Plasma metabolites of allogeneic stem cell transplant recipients without graft-versus-host disease compared with healthy sibling donors

Recipients of an allogeneic hematopoietic stem cell transplant from an HLA-identical sibling, who never developed acute graft-versus-host disease, were sampled about 90 days after transplantation and compared with healthy sibling donors. After conditioning chemotherapy, recipients usually receive prophylactic antibiotics such as trimethoprim–sulfamethoxazole and often ursodeoxycholic acid (ursodiol) to protect the liver, and their gut microbiota and diet are disturbed.

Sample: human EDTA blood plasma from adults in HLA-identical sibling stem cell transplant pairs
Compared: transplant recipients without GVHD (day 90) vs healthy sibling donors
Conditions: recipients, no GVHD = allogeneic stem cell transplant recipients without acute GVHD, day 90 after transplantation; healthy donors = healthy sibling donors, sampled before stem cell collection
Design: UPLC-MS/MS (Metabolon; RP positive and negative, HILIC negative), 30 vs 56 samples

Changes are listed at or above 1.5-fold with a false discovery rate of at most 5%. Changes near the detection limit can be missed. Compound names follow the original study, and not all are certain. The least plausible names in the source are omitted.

Of 764 compounds compared, 75 were higher and 28 lower in “recipients, no GVHD” than in “healthy donors”.

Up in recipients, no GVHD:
{"compound": "Sulfamethoxazole", "factor": "340x"}
{"compound": "Ursodeoxycholic acid sulfate", "factor": "37x"}
{"compound": "Glycoursodeoxycholic acid", "factor": "9.8x"}
{"compound": "Ursodeoxycholic acid", "factor": "6.8x"}
{"compound": "Glycochenodeoxycholic acid glucuronide", "factor": "4.8x"}
{"compound": "Tauroursodeoxycholic acid", "factor": "4.2x"}
{"compound": "Glycochenodeoxycholic acid sulfate", "factor": "4.1x"}
{"compound": "5alpha-Androstane-3alpha,17alpha-diol disulfate", "factor": "3.9x"}
{"compound": "17alpha-Hydroxypregnanolone glucuronide", "factor": "3.4x"}
{"compound": "Isoursodeoxycholic acid", "factor": "3x"}
{"compound": "N-Acetyl-2-aminooctanoic acid", "factor": "3x"}
{"compound": "Galactosylhydroxylysine", "factor": "2.9x"}
{"compound": "Glycodeoxycholic acid sulfate", "factor": "2.6x"}
{"compound": "5alpha-Androstane-3alpha,17beta-diol disulfate", "factor": "2.5x"}
{"compound": "2-Aminooctanoic acid", "factor": "2.5x"}
{"compound": "4-Pyridoxic acid", "factor": "2.4x"}
{"compound": "DG 18:2_22:6", "factor": "2.4x"}
{"compound": "2-Hydroxyoctanoic acid", "factor": "2.3x"}
{"compound": "CAR 18:1;DC", "factor": "2.2x"}
{"compound": "MG 18:2", "factor": "2.2x"}
{"compound": "PE 16:0_22:6", "factor": "2.2x"}
{"compound": "Pro-Hyp", "factor": "2.1x"}
{"compound": "MG 18:1", "factor": "2x"}
{"compound": "Quinolinic acid", "factor": "2x"}
{"compound": "4-Hydroxyphenylacetylglutamine", "factor": "2x"}
{"compound": "MG 22:6", "factor": "2x"}
{"compound": "Glucuronic acid", "factor": "2x"}
{"compound": "Pyroglutamine", "factor": "2x"}
{"compound": "DG 18:2_20:4", "factor": "2x"}
{"compound": "3-Methylglutarylcarnitine", "factor": "2x"}
{"compound": "Lanthionine", "factor": "2x"}
{"compound": "Methylguanidine", "factor": "1.9x"}
{"compound": "CMPF", "factor": "1.9x"}
{"compound": "3-Hydroxykynurenine", "factor": "1.9x"}
{"compound": "LPG 18:1", "factor": "1.9x"}
{"compound": "LPG 16:0", "factor": "1.9x"}
{"compound": "PE 18:0_22:6", "factor": "1.9x"}
{"compound": "Sucrose", "factor": "1.9x"}
{"compound": "Octadecadienedioic acid", "factor": "1.9x"}
{"compound": "DG 18:2_18:2", "factor": "1.9x"}
{"compound": "Imidazolepropionic acid", "factor": "1.9x"}
{"compound": "PE 18:1_22:6", "factor": "1.9x"}
{"compound": "N-Acetylisoputreanine", "factor": "1.8x"}
{"compound": "DG 18:1_20:4", "factor": "1.8x"}
{"compound": "DG 16:1_18:2", "factor": "1.8x"}
{"compound": "DG 16:1_20:4", "factor": "1.8x"}
{"compound": "Methionine sulfone", "factor": "1.8x"}
{"compound": "5alpha-Androstan-3alpha,17alpha-diol monosulfate", "factor": "1.7x"}
{"compound": "FA 16:1;DC", "factor": "1.7x"}
{"compound": "DG 18:1_18:1", "factor": "1.7x"}
{"compound": "DG 18:1_18:2", "factor": "1.7x"}
{"compound": "DG 18:2_18:3", "factor": "1.7x"}
{"compound": "N4-Acetylcytidine", "factor": "1.7x"}
{"compound": "DG 34:3", "factor": "1.7x"}
{"compound": "DG 14:0_18:1 or DG 16:0_16:1", "factor": "1.7x"}
{"compound": "3-Methoxytyramine sulfate", "factor": "1.7x"}
{"compound": "DG 16:0_20:4", "factor": "1.7x"}
{"compound": "CAR 18:0;DC", "factor": "1.6x"}
{"compound": "Cytidine", "factor": "1.6x"}
{"compound": "PE 16:0_18:1", "factor": "1.6x"}
{"compound": "LPG 18:0", "factor": "1.6x"}
{"compound": "CAR 8:0;DC", "factor": "1.6x"}
{"compound": "N-Acetyl-1-methylhistidine", "factor": "1.6x"}
{"compound": "PE 16:0_16:0", "factor": "1.6x"}
{"compound": "5-Hydroxylysine", "factor": "1.6x"}
{"compound": "DG 16:0_18:2", "factor": "1.6x"}
{"compound": "7-Methyluric acid", "factor": "1.6x"}
{"compound": "MG 14:0", "factor": "1.6x"}
{"compound": "DG 16:0_18:1", "factor": "1.6x"}
{"compound": "N1-Acetylspermidine", "factor": "1.6x"}
{"compound": "Gulonic acid", "factor": "1.6x"}
{"compound": "DG 32:1", "factor": "1.6x"}
{"compound": "Hydroxyasparagine", "factor": "1.5x"}
{"compound": "Deoxyuridine", "factor": "1.5x"}
{"compound": "Glycochenodeoxycholic acid", "factor": "1.5x"}

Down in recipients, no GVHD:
{"molecule": "Hydrocinnamic acid", "factor": "4.4x"}
{"molecule": "Indole-3-propionic acid", "factor": "4x"}
{"molecule": "Cotinine", "factor": "3.4x"}
{"molecule": "Quinic acid", "factor": "3.4x"}
{"molecule": "Cinnamoylglycine", "factor": "3.2x"}
{"molecule": "Hypaphorine", "factor": "2.6x"}
{"molecule": "Hippuric acid", "factor": "2.6x"}
{"molecule": "Theophylline", "factor": "2.5x"}
{"molecule": "beta-Cryptoxanthin", "factor": "2.2x"}
{"molecule": "Catechol sulfate", "factor": "2.2x"}
{"molecule": "gamma-Glu-Cit", "factor": "2.1x"}
{"molecule": "1-Methylxanthine", "factor": "2x"}
{"molecule": "Theobromine", "factor": "1.9x"}
{"molecule": "Guaiacol sulfate", "factor": "1.9x"}
{"molecule": "Carotene diol", "factor": "1.9x"}
{"molecule": "4-Ethylphenyl sulfate", "factor": "1.8x"}
{"molecule": "Cysteine-glutathione disulfide", "factor": "1.8x"}
{"molecule": "gamma-CEHC", "factor": "1.7x"}
{"molecule": "gamma-Glu-Met", "factor": "1.6x"}
{"molecule": "AMP", "factor": "1.6x"}
{"molecule": "CAR 5:0", "factor": "1.6x"}
{"molecule": "Dehydroepiandrosterone sulfate", "factor": "1.6x"}
{"molecule": "HexCer 18:2;O2/23:0", "factor": "1.5x"}
{"molecule": "CAR 22:4", "factor": "1.5x"}
{"molecule": "Threonic acid", "factor": "1.5x"}
{"molecule": "Cys-Gly", "factor": "1.5x"}
{"molecule": "1,5-Anhydroglucitol", "factor": "1.5x"}
{"molecule": "PE P-16:0/18:2", "factor": "1.5x"}

The biggest increases are the antibiotic sulfamethoxazole and ursodeoxycholic acid with its sulfate, glycine and taurine conjugates, reflecting drugs the recipients take. Gut-bacterial products such as indole-3-propionic acid, hippuric acid and hydrocinnamic acid are lower, consistent with antibiotic-related loss of microbial metabolism. Many diacylglycerols and monoacylglycerols are higher in recipients.